Title: Metabolites detected in feces of juvenile rats (negative-ion LC-MS)

Fresh fecal pellets were collected from 30-day-old male and female Sprague-Dawley rat offspring. Their mothers had been injected on gestational day 15 with either saline buffer or Poly I:C, a synthetic double-stranded RNA that mimics viral infection and is widely used to model maternal immune activation. Metabolites were extracted in methanol-water and analysed by untargeted liquid chromatography-mass spectrometry in negative ion mode. This list names the compounds reported across all animals together.

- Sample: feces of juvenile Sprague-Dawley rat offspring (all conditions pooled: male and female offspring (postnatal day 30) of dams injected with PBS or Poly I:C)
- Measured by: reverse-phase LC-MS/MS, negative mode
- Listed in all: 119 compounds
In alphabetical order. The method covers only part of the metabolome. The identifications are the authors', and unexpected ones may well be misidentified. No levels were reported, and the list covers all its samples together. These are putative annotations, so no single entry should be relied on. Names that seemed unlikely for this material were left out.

- 1-Methylguanine
- 2-Hydroxybutyric acid
- 2-Hydroxyglutaric acid
- 3,4-Dihydroxyphenylacetic acid
- 3-(3-Hydroxyphenyl)propanoic acid
- 3-Hydroxy-3-methylglutaric acid
- 3-Hydroxyanthranilic acid
- 3-Methyl-2-oxovaleric acid
- 4-Acetamidobutanoic acid
- 4-Ethylphenyl sulfate
- 4-Hydroxybenzoic acid
- 5-Aminopentanoic acid
- 5-Hydroxyindoleacetic acid
- 9,10,13-TriHOME
- 9,10-DiHOME
- Adipic acid
- Ala-Ile
- Ala-Leu
- Ala-Phe
- Ala-Val
- Asn-Ala
- Asn-Leu
- Asn-Phe
- Asn-Val
- Asp-Ile
- Asp-Phe
- Asp-Pro
- Aspartic acid
- Azelaic acid
- Caffeic acid
- Chenodeoxycholic acid
- Citramalic acid
- Citric acid
- Daidzein
- Deoxycholic acid
- Deoxyguanosine
- Deoxyinosine
- Deoxyuridine
- Enterodiol
- Enterolactone
- gamma-Glu-Ala
- gamma-Glu-Gln
- gamma-Glu-Gly
- gamma-Glu-Ile
- gamma-Glu-Leu
- gamma-Glu-Phe
- Glu-Ile
- Glu-Leu
- Glu-Val
- Gluconic acid
- Glucosamine
- Glutamic acid
- Glutamine
- Gly-Leu
- Gly-Phe
- Gly-Tyr
- Glyceric acid
- Glycitein
- Guanosine
- Ile-Leu
- Ile-Phe
- Indolelactic acid
- Indoxyl sulfate
- Leu-Ala
- Leu-Ile
- Leu-Phe
- Leu-Val
- LPC 16:0
- LPC 18:2
- LPE 18:0
- LPE 18:1
- LPI 16:0
- Malic acid
- Malonic acid
- Methylmalonic acid
- Muricholic acid
- N-Acetylaspartic acid
- N-Acetylglutamic acid
- N-Acetylleucine
- N-Acetylphenylalanine
- N-Acetyltyrosine
- N2-Acetylornithine
- Nicotinic acid
- Orotic acid
- Phenylacetylglutamine
- Phenylalanine
- Phenylpyruvic acid
- Pimelic acid
- Protocatechuic acid
- Pseudouridine
- Pyridoxine
- Rhamnose
- Riboflavin
- Sebacic acid
- Ser-Glu
- Ser-Ile
- Ser-Leu
- Ser-Val
- Serine
- Stercobilin
- Taurine
- Thr-Leu
- Thr-Phe
- Thr-Trp
- Threonic acid
- Trp-Ile
- Tryptophan
- Tyr-Ile
- Ureidopropionic acid
- Uric acid
- Urobilin
- Val-Asn
- Val-Ile
- Val-Leu
- Val-Phe
- Val-Tyr
- Xanthine
- Xanthosine
- Xanthurenic acid

Much of the list reflects diet and gut microbes rather than host tissue. Soy isoflavones (daidzein, glycitein) and lignan-derived enterodiol and enterolactone come from plant material in the chow. Bile-pigment breakdown products (urobilin, stercobilin) and secondary bile acids such as deoxycholic acid are formed by gut bacteria, and many short dipeptides are present, consistent with protein digestion in the intestine.